**Metabolites in human T cells expanded from blood mononuclear cells in control medium (positive-ion LC-MS)**

Human peripheral blood mononuclear cells were activated with anti-CD3/CD28 antibodies and expanded in RPMI 1640 medium with IL-2 and human serum until day 12, giving predominantly T cells. Methanol extracts of the cell pellets were profiled by reverse-phase UHPLC-MS/MS in positive ion mode. This mode favours amino acids, amines, acylcarnitines and phospholipids.

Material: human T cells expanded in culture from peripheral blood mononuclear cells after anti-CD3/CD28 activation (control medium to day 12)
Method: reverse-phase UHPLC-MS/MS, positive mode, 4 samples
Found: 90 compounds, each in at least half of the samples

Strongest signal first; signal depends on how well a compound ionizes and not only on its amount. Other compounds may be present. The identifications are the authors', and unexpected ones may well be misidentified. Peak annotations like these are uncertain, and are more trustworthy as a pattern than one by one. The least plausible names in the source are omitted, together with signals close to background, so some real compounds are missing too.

Glutathione disulfide
Proline
Phenylalanine
Nicotinamide
Tyrosine
Glutathione
GMP
Methionine
Tryptophan
Valine
Inosine
CAR 2:0
Isocitric acid
Spermidine
PC 18:0_18:1
Carnitine
Pyroglutamic acid
PC 18:1_18:2
MG 18:0
UMP
Lysine
Sphinganine
MG 16:0
Cysteine-glutathione disulfide
MG 18:1
Adenosine
CAR 3:0
S-Adenosylhomocysteine
Spermine
CMP
Fructose 6-phosphate
Phosphocholine
CDP-choline
Choline
Threonine
Creatine
Xanthine
gamma-Glu-Glu
Glutamine
Uracil
Taurine
Leu-Pro
Asparagine
PE 18:1_18:2
N6-Acetyllysine
Histidine
LPE 20:4
5'-Methylthioadenosine
Sphingosine
Pantothenic acid
Methionine sulfoxide
CAR 18:0
Thiamine
CAR 16:0
N-Acetylaspartic acid
S-Adenosylmethionine
Fructose 1,6-bisphosphate
Val-Pro
LPE 22:4
Phosphoethanolamine
Serine
5-Methyltetrahydrofolic acid
Stearoyl ethanolamide
N6,N6,N6-Trimethyllysine
1-Methyladenosine
cis-Aconitic acid
Palmitoylethanolamide
IMP
Riboflavin
Ala-Leu
LPE 18:2
gamma-Glu-Cys
S-Lactoylglutathione
LPE 22:5
Phe-Pro
Val-Ser
Kynurenine
Leu-Ala
Cysteine
Ala-Val
2-Phosphoglyceric acid
CAR 16:1
CAR 18:1
dCMP
Thr-Leu
Glycerol 3-phosphate
Carbamoylaspartic acid
Cys-Gly
CAR 18:2
Tyr-Ala

Glutathione disulfide leads the list, followed by amino acids such as proline, phenylalanine and tyrosine, and by nicotinamide. Some of the disulfide may form by oxidation of reduced glutathione during extraction. Both forms should therefore be read together as a measure of the cellular glutathione pool.